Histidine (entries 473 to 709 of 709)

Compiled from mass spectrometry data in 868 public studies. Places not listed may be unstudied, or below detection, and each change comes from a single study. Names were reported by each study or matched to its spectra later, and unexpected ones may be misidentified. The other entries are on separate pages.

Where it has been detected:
  IPEC-J2 cells (Sus scrofa with Rotavirus A)  1 study
  IPEC-J2 cells (Sus scrofa with Rotavirus A with Porcine epidemic diarrhea virus)  1 study
  cultured cells (Synechococcus sp.)  1 study
  feces (Taeniopygia guttata)  1 study
  pupa (Telenomus remus)  1 study
  cultured cells (Tetraselmis chuii)  1 study
  cultured cells (Thalassiosira pseudonana)  1 study
  larva (Thitarodes xiaojinensis)  1 study
  larva (Thitarodes xiaojinensis with Ophiocordyceps sinensis)  1 study
  fruiting body (Tremella fuciformis)  1 study
  anther (Triticum aestivum with Fusarium graminearum)  1 study
  leaf (Triticum aestivum with Zymoseptoria tritici)  1 study
  semen (Tursiops truncatus)  1 study
  seminal plasma (Tursiops truncatus)  1 study
  bark (Ulmus parvifolia)  1 study
  seed (Ulmus parvifolia)  1 study
  cultured cells (Vibrio harveyi)  1 study
  seed (Vicia faba)  1 study
  cane (Vitis vinifera)  1 study
  leaf (Zea mays)  1 study
  pasture forage (microbial community)  1 study
  forest soil (microbial community)  1 study
  aerobic granular sludge (microbial community)  1 study
  enrichment culture (microbial community)  1 study
  hindgut (microbial community with Apis mellifera)  1 study
  facial skin (microbial community with Mus musculus)  1 study
  compost (microbial community with Agaricus bisporus)  1 study
  fermented soybean (microbial community with Glycine max)  1 study
  fermented vegetable (microbial community with Brassica napus with Allium chrysanthum)  1 study
  kefir (microbial community with Bos taurus)  1 study
  supragingival dental plaque (microbial community with Homo sapiens)  1 study
  lake water (microbial community)  1 study
  hindgut (microbial community with Bombus terrestris)  1 study

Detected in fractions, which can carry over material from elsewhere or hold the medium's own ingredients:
  cultured cells, culture medium (Enterococcus faecalis)  2 studies
  cultured cells, culture medium (Enterococcus faecium)  2 studies
  cultured cells, culture medium (Escherichia coli)  2 studies
  cultured cells, culture medium (Saccharomyces cerevisiae)  2 studies
  cultured cells, culture medium (Acinetobacter lwoffii)  1 study
  cultured cells, culture medium (Akkermansia muciniphila)  1 study
  cultured cells, extracellular vesicles (Alicyclobacillus acidoterrestris)  1 study
  cell suspension culture, soluble fraction (Arabidopsis thaliana)  1 study
  cultured cells, culture medium (Aspergillus fumigatus)  1 study
  cultured cells, culture medium (Bacillus subtilis)  1 study
  cultured cells, culture medium (Bifidobacterium longum)  1 study
  root exudates (Brassica rapa)  1 study
  duodenum, mucus (Camelus bactrianus)  1 study
  jejunum, mucus (Camelus bactrianus)  1 study
  ileum, mucus (Camelus bactrianus)  1 study
  flower, culture medium (Dendrobium officinale)  1 study
  culture medium (Enterobacter ludwigii)  1 study
  leaf, nanovesicles (Eruca vesicaria subsp. sativa)  1 study
  cultured cells, outer membrane vesicles (Escherichia coli)  1 study
  culture medium (Escherichia coli)  1 study
  cell lysate, cell extract (Escherichia coli)  1 study
  root, root exudates (Glycine max)  1 study
  fibroblasts, culture medium (Homo sapiens)  1 study
  PANC-1 cells, culture medium (Homo sapiens)  1 study
  neurovascular unit-on-a-chip, culture medium (Homo sapiens)  1 study
  Ect1/E6E7 cells, culture medium (Homo sapiens)  1 study
  Ect1/E6E7 cells, culture medium (Homo sapiens with Acinetobacter lwoffii)  1 study
  urine, extracellular vesicles (Homo sapiens)  1 study
  blastocyst, culture medium (Homo sapiens)  1 study
  glioblastoma stem cells, culture medium (Homo sapiens)  1 study
  glioblastoma stem cells, culture medium (Homo sapiens with Rattus norvegicus)  1 study
  adipocytes, culture medium (Homo sapiens)  1 study
  Caco-2 cells, culture medium (Homo sapiens)  1 study
  red blood cells, erythrocytes (Homo sapiens)  1 study
  HepaRG cells, culture medium (Homo sapiens)  1 study
  hepatocytes, culture medium (Homo sapiens)  1 study
  fecal microbiota, extracellular vesicles (Homo sapiens)  1 study
  cultured cells, culture medium (Lacticaseibacillus rhamnosus)  1 study
  cultured cells, culture medium (Lactiplantibacillus plantarum)  1 study
  cultured cells, outer membrane vesicles (Lactococcus lactis)  1 study
  cultured cells, culture medium (Limosilactobacillus fermentum)  1 study
  bone marrow, blood plasma (Macaca mulatta with Plasmodium knowlesi)  1 study
  root exudate, culture medium (Medicago sativa)  1 study
  cultured cells, culture medium (Morganella morganii)  1 study
  proximal colon, mucus (Mus musculus)  1 study
  mid colon, mucus (Mus musculus)  1 study
  distal colon, mucus (Mus musculus)  1 study
  bone marrow-derived macrophages, culture medium (Mus musculus)  1 study
  MSIE cells, culture medium (Mus musculus)  1 study
  mammary epithelial organoids, culture medium (Mus musculus)  1 study
  mammary gland, culture medium (Mus musculus)  1 study
  feces, supernatant (Mus musculus)  1 study
  root, root exudates (Musa acuminata)  1 study
  cultured cells, culture medium (Myxococcus xanthus)  1 study
  cultured cells, culture medium (Proteus mirabilis)  1 study
  cultured cells, culture medium (Providencia stuartii)  1 study
  cultured cells, culture medium (Pseudarthrobacter oxydans)  1 study
  brain organoids, culture medium (Rattus norvegicus)  1 study
  cultured cells, culture medium (Rhizopus microsporus)  1 study
  cultured cells, culture medium (Saccharomyces cerevisiae with Weissella confusa)  1 study
  cultured cells, culture medium (Staphylococcus aureus)  1 study
  cultured cells, culture medium (Staphylococcus epidermidis)  1 study
  cultured cells, culture medium (Staphylococcus saprophyticus)  1 study
  cultured cells, culture medium (Streptomyces sp. HU2014)  1 study
  cultured cells, culture medium (Trypanosoma congolense)  1 study
  culture medium (Trypanosoma congolense)  1 study
  cultured cells, culture medium (Weissella confusa)  1 study
  seawater, dissolved fraction (microbial community)  1 study
  synthetic bacterial community culture, culture medium (microbial community)  1 study
  gut microbiome culture, culture medium (microbial community)  1 study
  coral reef seawater, dissolved organic matter (microbial community)  1 study

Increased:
  anthers of Triticum aestivum plants at flowering; Fusarium graminearum co-culture 24 h vs 0 h: 2.8-fold (n=3)
  blood plasma of adult female C57BL/6 mice; adenine-induced chronic kidney disease (0.2% adenine diet, 6 weeks) vs normal diet: 1.6-fold (n=6)
  serum of male Sprague-Dawley rats; high humidity (7 days) vs standard humidity: 1.7-fold (n=6)
  myotubes differentiated in culture from mouse C2C12 myoblasts; 200 µM resveratrol (4 h) vs untreated: 1.6-fold (n=3)
  brain heart infusion broth culture medium of Fusobacterium mortiferum ATCC 25557; broth after Fusobacterium mortiferum growth vs uninoculated broth: 2.1-fold (n=4)
  colonies of Bacillus siamensis BT-9-1 grown on YM agar; saline-alkali stress (pH 8.5, 0.5% NaCl) vs normal medium: 2.8-fold (n=3)
  Vibrio harveyi cells; Scytosiphon lomentaria polysaccharides vs untreated: 1.7-fold (n=6)
  cultured cells of the raphidophyte Heterosigma akashiwo CCMP2393; nitrogen stress vs nutrient replete: 1.7-fold (n=3)
  cultured cells of the haptophyte Prymnesium (Chrysochromulina) polylepis CCMP1757; nitrogen stress vs nutrient replete: 2.5-fold (n=3)
  Staphylococcus aureus strain BPH2760 cells; human serum vs RPMI medium: 7.6-fold (n=6)
  Staphylococcus aureus strain BPH2819 cells; human serum vs RPMI medium: 2.7-fold (n=6)
  cells of the clinical Escherichia coli isolate B36; pooled human serum vs RPMI medium (2 h): 4.4-fold (n=6)
  cells of the clinical Escherichia coli isolate MS14384; pooled human serum vs RPMI medium (2 h): 5.2-fold (n=6)
  cells of the clinical Escherichia coli isolate MS14387; pooled human serum vs RPMI medium (2 h): 2.6-fold (n=6)
  cells of Streptococcus pyogenes strain HKU419 (M1T1); pooled human serum vs RPMI 1640 medium: 5.9-fold (n=6)
  cells of Streptococcus pyogenes strain 5448 (M1T1); pooled human serum vs RPMI 1640 medium: 3.2-fold (n=6)
  cells of Streptococcus pyogenes strain SP444 (M4); pooled human serum vs RPMI 1640 medium: 3.8-fold (n=6)
  cells of Streptococcus pyogenes strain PS006 (M28); pooled human serum vs RPMI 1640 medium: 3.8-fold (n=6)
  cells of Streptococcus pyogenes strain PS003 (M77); pooled human serum vs RPMI 1640 medium: 4.2-fold (n=6)
  Escherichia coli K-12 cells grown in shake flasks; stationary phase (1 d) vs exponential phase, on glucose: 19-fold (n=3)
  Escherichia coli K-12 cells grown in shake flasks; stationary phase (3 d) vs exponential phase, on glucose: 9.1-fold (n=3)
  Staphylococcus aureus RN4220 cells grown 5 h in basic medium; micrococcin P1 plasmid pD4-19 vs plasmid-free: 2-fold (n=3)
  cells of the diatom Navicula (Fistulifera) pelliculosa CCMP 543 filtered from exponential-phase cultures; cobalamin limitation vs cobalamin replete, both at low light: 2.2-fold (n=3)
  cells of the diatom Navicula (Fistulifera) pelliculosa CCMP 543 filtered from exponential-phase cultures; cobalamin limitation vs cobalamin replete, both at saturating light: 2.1-fold (n=3)
  BHI culture supernatant of Parabacteroides distasonis NSP007; live P. distasonis culture vs heat-killed inoculum (24 h in BHI): 1.8-fold (n=3)
  Mesotaenium endlicherianum SAG 12.97 cells grown on solid medium; UV-B for 1 h vs control light at 1 h: 1.7-fold (n=3)
  Mesotaenium endlicherianum SAG 12.97 cells grown on solid medium; UV-B for 2 h vs control light at 2 h: 1.6-fold (n=3)
  embryos of developing Juglans mandshurica fruit; 50 vs 30 days after pollination: 11-fold (n=3)
  feces of mice; DSS-induced colitis vs healthy: 3.9-fold (n=9)
  feces of adult C57BL/6J mice; DSS-induced colitis vs untreated control: 3.4-fold (n=8)
  feces of male Sprague-Dawley rats; ANIT-induced cholestasis vs vehicle control: 2.6-fold (n=6)
  human feces; infants vs their mothers: 4.9-fold (n=57)
  human feces; inflammatory bowel disease vs healthy controls: 5.3-fold (n=43)
  feces of female C57BL/6J mice; antibiotic treatment vs untreated: 1.8-fold (n=8)
  fruit of cultivated strawberry (Fragaria x ananassa 'Benihoppe'); white vs full red stage, FaCMT3 mutant fruit: 4-fold (n=6)
  intestinal contents of male C57BL/6J mice; 24 h fasting vs ad libitum feeding: 1.8-fold (n=5)
  whey of UHT cow milk fermented with kefir grains at 25 °C; 12 h kefir fermentation vs unfermented milk (0 h): 2.8-fold (n=4)
  leaves of Populus deltoides 'Shalinyang' poplar trees; Asian longhorned beetle adult feeding (48 h) vs no beetles: 36-fold (n=3)
  surface-sterilized leaves of field-grown Camellia sinensis (cultivar Zhuyeqi) tea plants; post-herbivory (6 weeks after leaf beetle feeding) vs no herbivory: 1.9-fold (n=3)
  rosette leaves of four-week-old Arabidopsis thaliana plants; P. syringae infection 12 h vs 0 h, Col-0: 1.7-fold (n=6)
  infiltrated local rosette leaves of 4-5-week-old Arabidopsis thaliana Col-0 plants; virulent Psm ES4326 vs mock infiltration (48 h), local leaves: 3.8-fold (n=6)
  leaves of 2-month-old greenhouse-grown Amaranthus cruentus plants; cultivar Hopi Red Dye vs Golden Giant: 1.7-fold (n=3)
  leaves of potato (Solanum tuberosum) plantlets; P. infestans 96 hpi vs before inoculation, susceptible cultivar Favorita: 5.2-fold (n=6)
  third leaves of Triticum aestivum cv. Alixan plants; Zymoseptoria tritici inoculated vs mock-inoculated, 3 days after inoculation: 6.6-fold (n=9)
  third leaves of Triticum aestivum cv. Alixan plants; Zymoseptoria tritici inoculated vs mock-inoculated, 13 days after inoculation: 4.8-fold (n=9)
  leaves of young glasshouse-grown Camelina sativa plants from a diversity panel of accessions; drought (15–20% soil water content) vs well-watered, same accessions: 2.6-fold (n=34)
  lenses of wild-type C57BL/6J mice; postnatal day 3 vs embryonic day 18: 4.9-fold (n=4)
  liver of male C57BL/6J mice; carbon tetrachloride-induced acute liver injury vs olive oil control: 4.1-fold (n=7)
  liver of male C57BL/6J mice; Malus hupehensis leaf extract (1.68 g/kg, 10 days) vs saline, both with carbon tetrachloride-induced liver injury: 1.6-fold (n=7)
  primary mammary epithelial cells of dairy cows (Bos taurus) expanded in culture; histidine added vs no essential amino acids (6 h): quantified only in histidine only (n=6)
  3D organoids grown from primary mammary epithelial cells of TetO-cMYC/TetO-Neu/MMTV-rtTA mice; tumor (oncogenes induced) vs normal (never induced): 3-fold (n=13)
  3D organoids grown from primary mammary epithelial cells of TetO-cMYC/TetO-Neu/MMTV-rtTA mice; residual (oncogenes induced then withdrawn) vs normal (never induced): 2.6-fold (n=14)
  lyophilized dairy products made from cow's milk; yogurt (fermented) vs non-fermented milk: 17-fold (n=5)
  kernels of Chinese chestnut (Castanea mollissima) nuts stored at 2 °C; 6 months vs 0 months of storage at 2 °C, cultivar Yanlong: 2.5-fold (n=3)
  kernels of Chinese chestnut (Castanea mollissima) nuts stored at 2 °C; 6 months vs 0 months of storage at 2 °C, cultivar Yanshanzaofeng: 4.3-fold (n=3)
  kernels of Chinese chestnut (Castanea mollissima) nuts stored at 2 °C; browning-resistant Yanshanzaofeng vs browning-susceptible Yanlong, after 6 months at 2 °C: 1.6-fold (n=3)
  ovaries of Solanum lycopersicum cv. Micro-Tom plants; procera mutant vs wild type, unpollinated, 2 days after anthesis: 1.5-fold (n=6)
  thioglycollate-elicited peritoneal macrophages from C57BL/6 mice; antibody staining plus FACS sorting vs direct pelleting: 2.4-fold (n=5)
  mucus layer scraped from the proximal colon of mice; 4-day antibiotics vs untreated, proximal colon: 1.7-fold (n=8)
  roots of potted hybrid aspen (Populus tremula × P. tremuloides) plants; prolonged 150 mM NaCl vs water, lhy-10 RNAi line: 4.3-fold (n=4)
  rumen fluid of lactating Holstein cows vs rumen fluid of Holstein growing heifers; lactating cows vs growing heifers, normal period: 1.9-fold (n=6)
  developing seeds of Vicia faba; vegetable cultivar TongCanXian No.7 vs grain cultivar QiDou No.2, both at 30 days after anthesis: 1.8-fold (n=6)
  developing seeds of Vicia faba; vegetable cultivar TongCanXian No.7 vs grain cultivar QiDou No.2, both at 45 days after anthesis: 2.7-fold (n=6)
  developing grains of field-grown rice (Oryza sativa); 42 vs 28 days after flowering, cultivar Nipponbare: 8.2-fold (n=4)
  whole 11-day-old Arabidopsis thaliana seedlings grown on agar plates; 200 mM NaCl (24 h) vs no NaCl, wild type: 1.5-fold (n=3)
  whole 11-day-old Arabidopsis thaliana seedlings grown on agar plates; ahp2,3,5 triple mutant vs wild type, without NaCl: 2.1-fold (n=3)
  whole 11-day-old Arabidopsis thaliana seedlings grown on agar plates; arr1,10,12 triple mutant vs wild type, without NaCl: 3.6-fold (n=3)
  whole 11-day-old Arabidopsis thaliana seedlings grown on agar plates; ahp2,3,5 triple mutant vs wild type, both 200 mM NaCl for 24 h: 2.9-fold (n=3)
  whole 11-day-old Arabidopsis thaliana seedlings grown on agar plates; arr1,10,12 triple mutant vs wild type, both 200 mM NaCl for 24 h: 2.5-fold (n=3)
  whole 11-day-old Arabidopsis thaliana Col-0 seedlings grown on agar plates; heat 45 °C for 5 h vs unstressed control: 2.7-fold (n=3)
  whole 11-day-old Arabidopsis thaliana Col-0 seedlings grown on agar plates; primed heat (38 °C then 45 °C) vs unstressed control: 2.4-fold (n=3)
  whole 11-day-old Arabidopsis thaliana Col-0 seedlings grown on agar plates; water deficit (2 h air desiccation) vs unstressed control: 1.6-fold (n=3)
  shoots of 4-week-old soil-grown Arabidopsis thaliana plants; 6 days of water withholding vs well watered, wild type: 1.8-fold (n=5)
  taproots of greenhouse-grown sugarbeet (Beta vulgaris) plants; 120 d storage at 12 °C vs at harvest: 2.1-fold (n=6)

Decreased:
  EDTA blood plasma of adults; transplant recipients without GvHD (day 90) vs healthy sibling donors: 3.5-fold (n=31)
  EDTA blood plasma of adults; transplant recipients at acute GvHD onset vs healthy sibling donors: 4.9-fold (n=12)
  human blood serum; traumatic intracerebral hemorrhage vs controls: 1.5-fold (n=10)
  serum of adult COVID-19 patients without major comorbidities; critical vs asymptomatic COVID-19: 2.4-fold (n=5)
  serum of adult COVID-19 patients without major comorbidities; fatal vs asymptomatic COVID-19: 1.9-fold (n=16)
  blood serum of Holstein dairy cattle; lactating cows vs heifers, both under normal conditions: 1.5-fold (n=6)
  brain of mouse embryos in late gestation; embryonic day 19.5 vs 15.5: 2.1-fold (n=6)
  caecal contents of male rats; chronic restraint stress vs no stress: 2.1-fold (n=6)
  cecal content of 7-week-old female C57BL/6 mice; Charles River (hyperparasitemia-susceptible) vs Jackson (resistant) vendor mice: 1.6-fold (n=6)
  cecal content of 7-week-old female C57BL/6 mice; Envigo (hyperparasitemia-susceptible) vs Jackson (resistant) vendor mice: 2.4-fold (n=6)
  Chlamydomonas reinhardtii cells; 14-day nutrient starvation vs 24 h growth, vip1-1 mutant: 3.1-fold (n=5)
  Chlamydomonas reinhardtii cells; vip1-1 mutant vs wild type, both after 14-day nutrient starvation: 1.9-fold (n=5)
  Candida glabrata cells incubated in DMEM; ASN2 deletion vs wild type, both 3 h in DMEM: 2.8-fold (n=6)
  Streptococcus pneumoniae D39 cells grown in chemically defined medium; spxB mutant vs wild type: 1.5-fold (n=6)
  Streptococcus suis ATCC 700794 cells grown in Todd-Hewitt broth to exponential phase; tylosin-selected macrolide-resistant strain vs sensitive parent strain: 2.3-fold (n=6)
  Staphylococcus aureus RN4220 cells grown 5 h in basic medium; adapted citZ mutant vs initial transformant, both carrying pD4-19: 1.5-fold (n=3)
  wild-type Schizosaccharomyces pombe 972 h- cells grown in EMM2 medium; 30 min nitrogen starvation vs before starvation: 2.3-fold (n=3)
  wild-type Schizosaccharomyces pombe 972 h- cells grown in EMM2 medium; 60 min nitrogen starvation vs before starvation: 12-fold (n=3)
  cells of the diatom Navicula (Fistulifera) pelliculosa CCMP 543 filtered from exponential-phase cultures; saturating light vs low light, both cobalamin replete: 1.6-fold (n=3)
  feces of mice; control purified diet vs chow: 8-fold (n=5)
  colonic feces of Sprague-Dawley rats; podophyllotoxin vs control: 24-fold (n=7)
  feces of gnotobiotic C57BL/6J mice; bacterial colonization vs germ-free, at 9 weeks: 17-fold (n=4)
  feces of gnotobiotic C57BL/6J mice; bacteria plus yeast colonization vs germ-free, at 9 weeks: 13-fold (n=4)
  feces of gnotobiotic C57BL/6J mice; bacteria plus yeasts vs yeasts alone, at 4 weeks: 4.4-fold (n=3)
  feces of male BALB/c mice; paeonol 50 mg/kg vs vehicle, both with 3% DSS colitis: 3.4-fold (n=7)
  feces of male BALB/c mice; sulfasalazine 500 mg/kg vs vehicle, both with 3% DSS colitis: 3.2-fold (n=8)
  heads of adult male Drosophila melanogaster (w1118CS); high sugar diet (7 days) vs control diet, both refed with glucose: 1.6-fold (n=5)
  hearts of 15-week-old male FVB mice; ERRα knockout vs wild type: 1.7-fold (n=8)
  hearts of 15-week-old male FVB mice; ErbB2 knock-in plus ERRα knockout vs wild type: 1.5-fold (n=8)
  hindguts of gnotobiotic Apis mellifera carnica worker bees; BeeCom lacking Lactobacillus vs full BeeCom: 1.5-fold (n=8)
  kidney of adult male C57BL/6 mice; unilateral ischemia-reperfusion vs sham surgery (day 10): 2.2-fold (n=4)
  phytoplankton from Lake Taihu surface water collected with a 20 µm net; noon (12:00) vs night (2:00) sampling: 1.7-fold (n=4)
  whole larvae of the parasitic nematode Anisakis simplex; L4 larvae (from dolphin) vs L3 larvae (from hake): 4.3-fold (n=4)
  leaves of field-grown rice during grain filling; elevated temperature vs ambient, 30 days after flowering: 2-fold (n=6)
  leaves of Zea mays B73 seedlings; 48 h re-watering vs 96 h PEG-6000 osmotic stress: 2-fold (n=3)
  leaves of 2-month-old greenhouse-grown Amaranthus caudatus plants; cultivar Emerald Tassels vs Coral Fountain: 1.9-fold (n=3)
  leaves of field-grown Vitis vinifera 'Malvasia Fina' vines; esca scorched vs chlorotic leaves: 1.7-fold (n=6)
  third leaves of Triticum aestivum cv. Alixan plants; rhamnolipid Rh-Est-C12 vs mock spray, both inoculated with Z. tritici, 5 days after treatment: 6-fold (n=9)
  mycelia of Phytophthora nicotianae strain JM01 grown in oat liquid medium; 2E,4E-decadienoic acid (35 µg/mL, 24 h) vs untreated: 2-fold (n=6)
  cultured Leishmania mexicana M379 promastigotes; amphotericin B-resistant line D vs parental wild type: 1.6-fold (n=4)
  cultured Leishmania donovani promastigotes (stationary phase) cloned from clinical isolates; ISC1 strains vs Core Group strains: 3.2-fold (n=4)
  root graft interface of Prunus mume 'Longyan' grafted plants; Prunus mume rootstock vs Prunus persica rootstock: 4-fold (n=6)
  roots of Paeonia lactiflora (white peony) plants; fourth vs first sampling (60 days later), monocropping: 1.9-fold (n=3)
  roots of Paeonia lactiflora (white peony) plants; fourth vs first sampling (60 days later), tea intercropping: 1.7-fold (n=3)
  developing grains of Sorghum bicolor 32 days after flowering; glutinous cultivar GJH1 vs non-glutinous cultivar BTx623: 4.1-fold (n=3)
  developing grains of field-grown rice (Oryza sativa); 14 vs 7 days after flowering, cultivar 9311: 200-fold (n=4)
  mature grains of Amaranthus cruentus; cultivar Hopi Red Dye vs Golden Giant: 2.1-fold (n=3)
  skin biopsies from the lower leg of older human adults; acute wound edge day 7 vs unwounded skin: 2.2-fold (n=13)
  skin biopsies from the lower leg of older human adults; chronic venous ulcer edge vs unwounded skin: 2.8-fold (n=9)
  stems of Peucedanum praeruptorum plants; fruiting vs vegetative stage (stem): 3.1-fold (n=3)
  tubers of 'Tiegun' yam (Dioscorea polystachya); 120 vs 90 days after planting: 1.8-fold (n=6)
  tubers of 'Tiegun' yam (Dioscorea polystachya); 150 vs 90 days after planting: 3-fold (n=6)
  tubers of 'Tiegun' yam (Dioscorea polystachya); 180 vs 90 days after planting: 1.6-fold (n=6)
  tubers of greenhouse-grown diploid potato lines; CE3027 scion vs CE3130 scion, both on CE3130 rootstock: 2.7-fold (n=5)

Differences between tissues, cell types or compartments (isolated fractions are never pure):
  Mus musculus; colonic vs duodenal contents, control mice: 4.4-fold lower (n=6)
  Mus musculus; liver vs dorsal skin, both after ethanol alone: 1.5-fold higher (n=3)
  Homo sapiens; red blood cells vs plasma: 2.1-fold lower (n=3)
  Peucedanum praeruptorum; root vs leaf, vegetative stage: 36-fold higher (n=3)
  Peucedanum praeruptorum; stem vs leaf, vegetative stage: 39-fold higher (n=3)